# Serum metabolites in women with breast cancer compared with healthy women, HILIC LC-MS positive mode

Fasting morning serum was taken from women with untreated, histologically confirmed breast cancer before surgery or chemotherapy, and from healthy women. The sera were profiled by hydrophilic-interaction chromatography with high-resolution mass spectrometry in positive ion mode. The aim was to find circulating metabolic differences linked to the disease.

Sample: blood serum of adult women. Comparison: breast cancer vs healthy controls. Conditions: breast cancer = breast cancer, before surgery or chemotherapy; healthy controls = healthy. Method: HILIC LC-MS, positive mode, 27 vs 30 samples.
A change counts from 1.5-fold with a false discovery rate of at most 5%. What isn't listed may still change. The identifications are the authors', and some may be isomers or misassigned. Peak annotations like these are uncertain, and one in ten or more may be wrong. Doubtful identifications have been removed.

Of 102 compounds compared, 1 was higher and 12 lower in “breast cancer” than in “healthy controls”.

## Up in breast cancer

| Metabolite | Fold change | Consistent replicates |
| --- | --- | --- |
| Inosine | 1.8-fold | 21/27 |

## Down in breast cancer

| Compound | Fold change | Consistent replicates |
| --- | --- | --- |
| Leu-Phe | 2.7-fold | 22/27 |
| CAR 10:0 | 2.2-fold | 23/27 |
| CAR 8:0 | 2.1-fold | 24/27 |
| PE P-18:0/22:4 | 1.9-fold | 27/27 |
| CAR 12:0 | 1.9-fold | 22/27 |
| PE P-18:0_20:4 | 1.8-fold | 27/27 |
| PE P-16:0_20:4 | 1.7-fold | 26/27 |
| PE P-18:0_22:6 | 1.6-fold | 27/27 |
| Trimethylamine N-oxide | 1.6-fold | 23/27 |
| PE P-18:0_18:2 | 1.6-fold | 23/27 |
| PE P-16:0/22:5 | 1.5-fold | 25/27 |
| SM 18:1;O2/14:0 | 1.5-fold | 23/27 |

Most of the lower compounds fall into two groups: ether-linked phosphatidylethanolamines (plasmalogens) carrying polyunsaturated chains, and medium-chain acylcarnitines (C8 to C12). Inosine rises. Patients and controls may differ in age, diet and recent procedures such as biopsy, and a lidocaine metabolite was detected mainly in patients, so not every difference need stem from the tumour itself.